**Shoot metabolites of Lotus japonicus grown on 25 mM NaCl from germination**

Rather than a gradual increase, these Lotus japonicus Gifu plants were watered with nutrient solution containing 25 mM NaCl from germination until harvest at 28 days. They are compared with plants grown without salt. Polar metabolites of whole shoots were measured by gas chromatography–mass spectrometry.

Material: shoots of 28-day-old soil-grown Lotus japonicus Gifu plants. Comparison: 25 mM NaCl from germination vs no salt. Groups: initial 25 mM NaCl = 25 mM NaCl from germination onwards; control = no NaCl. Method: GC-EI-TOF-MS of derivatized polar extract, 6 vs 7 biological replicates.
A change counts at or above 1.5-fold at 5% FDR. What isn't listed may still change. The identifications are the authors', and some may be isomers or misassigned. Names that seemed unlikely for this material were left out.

Of 60 compounds tested, 4 were higher and 3 lower in “initial 25 mM NaCl” than in “control”.

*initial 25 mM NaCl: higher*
Pipecolic acid; 3.6x, 6/6 agree
Proline; 3.2x, 6/6 agree
Serine; 2.5x, 6/6 agree
4-O-Methyl-myo-inositol; 2.2x, 6/6 agree

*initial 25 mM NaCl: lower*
Malic acid; 2.2x, 6/6 agree
Succinic acid; 1.6x, 6/6 agree
Fructose; 1.5x, 6/6 agree

Even at this low dose, the changes match those seen at higher salt: pipecolic acid, proline, serine and 4-O-methyl-myo-inositol are higher, while malic and succinic acid and fructose are lower.